== Lipids in blood serum of 4-month-old APP/PS1 mice (reversed-phase lipidomics, negative ion mode) ==

APP/PS1 mice carry mutant human amyloid precursor protein and presenilin-1 transgenes and develop amyloid plaques and memory deficits, serving as a model of Alzheimer's disease. Serum from untreated young APP/PS1 mice was the control group for microbiota transplantation and LPC 18:2 supplementation experiments. Lipids were MTBE-extracted and profiled on a C18 column in negative ion mode.

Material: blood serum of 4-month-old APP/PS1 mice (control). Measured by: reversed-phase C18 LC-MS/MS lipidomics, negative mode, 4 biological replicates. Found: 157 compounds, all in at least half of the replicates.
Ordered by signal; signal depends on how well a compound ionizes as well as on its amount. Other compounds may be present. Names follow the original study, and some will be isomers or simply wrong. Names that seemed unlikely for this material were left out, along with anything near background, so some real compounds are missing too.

* LPC 16:0
* LPC 18:0
* PC 18:1_18:1
* LPC 18:2
* PC 16:0_22:6
* PC 16:0_20:4
* PC 16:0_18:1
* PI 18:0_20:4
* PC 18:0_20:4
* SM 42:2;O2
* PC 18:0_22:6
* LPC 18:1
* LPE 22:6
* LPC 20:4
* LPC 22:6
* LPE 20:4
* PC 18:1_18:2
* PC 16:0_16:0
* PI 16:0_20:4
* PC 18:0_18:1
* PC 16:1_18:2
* LPE 18:2
* SM 40:1;O2
* SM 42:1;O2
* PC 18:1_20:4
* PC 18:0_20:3
* PI 18:1_20:4
* SM 34:1;O2
* PC 16:0_20:5
* PC 18:1_22:6
* SM 42:3;O2
* PI 16:0_18:2
* SM 41:1;O2
* PC 17:0_18:2
* LPE 16:0
* Cer 18:1;O2/24:0
* Cer 18:1;O2/24:1
* PE O-18:0_22:6
* LPE 18:0
* SM 34:2;O2
* LPC 16:1
* Cer 18:1;O2/22:0
* PI 18:0_18:2
* PE 18:0_20:4
* HexCer 18:1;O2/24:1
* LPC 17:0
* HexCer 18:1;O2/22:0
* LPE 18:1
* PI 18:1_18:2
* PE O-18:0_20:4
* PC 16:0_18:0
* PC 16:1_20:4
* PE 18:0_18:2
* Cer 18:1;O2/23:0
* LPC 20:5
* SM 41:2;O2
* PC 16:1_22:6
* PE 16:0_22:6
* LPC 20:3
* PC O-16:0_20:4
* PI 18:0_22:6
* LPC 22:5
* PC 14:0_18:2
* PC 18:0_22:5
* SM 40:2;O2
* PE O-18:0_18:2
* SM 38:1;O2
* LPC 20:1
* SM 36:1;O2
* PC 16:0_16:1
* LPC 18:3
* PC 15:0_18:2
* LPE 22:5
* PC 17:0_18:1
* LPC 20:0
* PE 16:0_18:2
* SM 33:1;O2
* LPI 20:4
* PI 16:0_22:6
* PI 18:0_20:3
* PE 16:0_20:4
* PE 18:1_20:4
* PE 18:0_22:6
* SM 39:1;O2
* PC 15:0_18:1
* PC O-16:0_18:2
* PE O-16:0_22:6
* PC O-16:0_22:6
* HexCer 18:1;O2/24:0
* PE 18:1_18:2
* PI 16:0_18:1
* PC 16:0_20:3
* LPC 20:2
* PC 17:0_22:6
* LPC O-16:0
* PC O-18:0_22:6
* LPC 15:0
* LPI 18:0
* PC 17:0_20:4
* PC 18:0_18:0
* LPC 14:0
* Cer 18:1;O2/20:0
* PI 18:0_20:5
* LPC 22:0
* PE 18:1_22:6
* SM 36:2;O2
* PC 18:0_22:4
* SM 32:1;O2
* SM 38:2;O2
* HexCer 34:1;O2
* LPC O-18:1
* PI 18:0_18:1
* PE 18:0_18:1
* PI 16:0_20:3
* Cer 18:1;O2/16:0
* PE O-16:0_18:1
* PI 18:0_22:4
* PC O-18:0_20:4
* PI 18:0_22:5
* LPC 22:4
* PE 16:0_18:1
* PG 18:0_18:2
* LPC O-18:0
* LPE 16:1
* LPI 18:2
* PI 16:0_16:1
* Cer 36:1;O2
* PC 14:0_16:0
* SM 34:0;O2
* Cer 42:0;O2
* Cer 40:0;O2
* PC 16:0_17:0
* PE 18:0_20:3
* PI 18:2_18:2
* PE 18:0_22:5
* SM 35:1;O2
* PE O-36:3
* PI 18:1_20:3
* PC 16:0_18:3
* PE O-16:0_18:2
* Cer 41:0;O2
* PI 36:5
* PG 18:1_18:2
* PG 16:0_18:2
* PI 16:0_18:0
* PG 18:1_22:6
* PE 16:0_18:0
* PE 16:0_22:4
* PG 18:1_18:1
* PS 18:0_20:4
* PG 16:0_18:1
* PG 18:2_18:2
* LPI 16:0
* PI 16:0_16:0
* PG 18:1_20:4
* PG 18:0_18:1
* PI 18:0_20:2

Lysophosphatidylcholines (16:0, 18:0, 18:2) and phosphatidylcholines such as PC 18:1_18:1 head the list. Polyunsaturated species with 20:4 and 22:6 chains are prominent among PC, PI and LPE. Sphingomyelins with very long chains, such as SM 42:2;O2, rank higher than most ceramides.